**Met-Arg**

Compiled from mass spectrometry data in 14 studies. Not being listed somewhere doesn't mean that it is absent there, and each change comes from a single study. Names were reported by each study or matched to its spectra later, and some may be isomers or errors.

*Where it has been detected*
• cecal contents (Mus musculus)  2 studies
• fruiting body (Auricularia heimuer)  1 study
• jejunal contents (Bos taurus)  1 study
• seed (Chenopodium album)  1 study
• seed (Chenopodium formosanum)  1 study
• seed (Chenopodium quinoa)  1 study
• cecal contents (Gallus gallus)  1 study
• blood plasma (Homo sapiens)  1 study
• feces (Homo sapiens)  1 study
• intestinal contents (Mus musculus)  1 study
• feces (Mus musculus)  1 study
• gut contents (Mus musculus)  1 study
• rhizome (Paris polyphylla)  1 study

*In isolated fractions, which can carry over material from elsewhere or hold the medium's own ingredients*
• cultured cells, culture medium (Enterococcus faecium)  1 study
• cultured cells, culture medium (Streptomyces sp. HU2014)  1 study

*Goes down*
• intestinal Muc2 knockout vs wild type, both with cerulein-induced acute pancreatitis [cecal contents of mice]: 4.5-fold (n=5)